**Metabolites detected in mouse bone marrow monocytes by positive-mode LC-MS**

Bone marrow monocytes, which give rise to osteoclasts, were isolated by density-gradient centrifugation of marrow cells from female C57BL/6J mice. The mice had been sham-operated or ovariectomized to model oestrogen-deficiency bone loss, and then treated with vehicle or with CB-839 (telaglenastat), an inhibitor of the glutamine-degrading enzyme glutaminase. Cell extracts were analysed by untargeted reverse-phase LC-MS in positive ion mode.

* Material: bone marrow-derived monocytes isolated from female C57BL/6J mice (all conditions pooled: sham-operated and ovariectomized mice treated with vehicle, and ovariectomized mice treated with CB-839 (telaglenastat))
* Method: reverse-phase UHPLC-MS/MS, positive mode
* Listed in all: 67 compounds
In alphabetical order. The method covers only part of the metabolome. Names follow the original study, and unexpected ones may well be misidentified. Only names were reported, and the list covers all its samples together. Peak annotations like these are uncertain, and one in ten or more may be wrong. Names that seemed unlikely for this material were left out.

1-Methyladenosine; 1-Methylguanosine; 1-Methylhistidine; 2-Aminoadipic acid; 5'-Methylthioadenosine; Adenine; Adenosine; ADP-ribose; Ala-Gln; Arginine; Asparagine; CAR 10:0; CAR 16:0; CAR 16:1; CAR 18:0; CAR 20:4; CAR 2:0; CAR 3:0; CAR 5:0; Carnitine; CDP-choline; Cer 18:1;O2/16:0.
CMP; Creatine; Cysteine-glutathione disulfide; Cystine; Cytidine; Deoxyguanosine; Glucosamine 6-phosphate; Gly-Pro; GMP; Histidine; Inosine; Isoleucine; Leu-Pro; LPC 14:0; LPC 18:1; LPC 22:6; LPE 18:0; LPE 18:1; LPE 18:2; LPE 22:6; Lysine; Methionine.
Methionine sulfoxide; MG 16:0; N-Acetylaspartic acid; N2,N2-Dimethylguanosine; N6,N6,N6-Trimethyllysine; Nicotinamide; Palmitoylethanolamide; Phenylalanine; Phosphocholine; Phosphoethanolamine; Riboflavin; S-Adenosylhomocysteine; S-Adenosylmethionine; Serine; Spermidine; Spermine; Sphinganine; Sphingosine; Thiamine; Tryptophan; Tyrosine; UMP.
Uracil.

The polyamines spermidine and spermine are listed together with 5'-methylthioadenosine, a by-product of polyamine synthesis, and with S-adenosylmethionine and S-adenosylhomocysteine. A series of acylcarnitines from short to long chain reflects fatty acid handling in mitochondria. The study gives names only, for all groups pooled.